## Annotated metabolites in tomato (Solanum lycopersicum) leaves after infiltration with Ralstonia solanacearum lipopolysaccharide or buffer

Leaves of greenhouse-grown tomato plants of a cultivar bred for bacterial wilt resistance were pressure-infiltrated either with lipopolysaccharide purified from Ralstonia solanacearum, the bacterial wilt pathogen, or with magnesium sulfate buffer as a control. Leaves were harvested 16, 24 or 32 hours later and their methanol extracts were profiled by reverse-phase liquid chromatography–mass spectrometry. Lipopolysaccharide is the main outer-membrane component of Gram-negative bacteria and can act as a microbe-associated molecular pattern that triggers plant defense responses.

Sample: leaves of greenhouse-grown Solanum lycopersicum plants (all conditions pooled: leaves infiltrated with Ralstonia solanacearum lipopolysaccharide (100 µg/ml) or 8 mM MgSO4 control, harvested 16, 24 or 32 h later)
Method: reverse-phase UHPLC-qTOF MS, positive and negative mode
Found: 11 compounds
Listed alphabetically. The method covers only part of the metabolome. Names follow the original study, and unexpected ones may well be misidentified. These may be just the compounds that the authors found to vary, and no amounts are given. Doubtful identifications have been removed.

Caffeoyl glucaric acid (tentative)
Caffeoylquinic acid
Feruloylquinic acid
Malic acid
N-Caffeoylputrescine
N-Feruloyltyramine
N-p-Coumaroyltyramine
Phenylalanine
Rutin
TriHOME (tentative)
Trihydroxyoctadecadienoic acid (tentative)

Most of the named compounds are phenylpropanoid derivatives: hydroxycinnamic acids esterified to quinic or glucaric acid, hydroxycinnamic acid amides of tyramine and putrescine, and the flavonol glycoside rutin. Trihydroxylated C18 fatty acids (oxylipins) from the lipoxygenase pathway are also present, alongside the primary metabolites malic acid and phenylalanine. The names are tentative annotations of features the study singled out, pooled across treated and control leaves, and do not form a complete inventory of the leaf metabolome.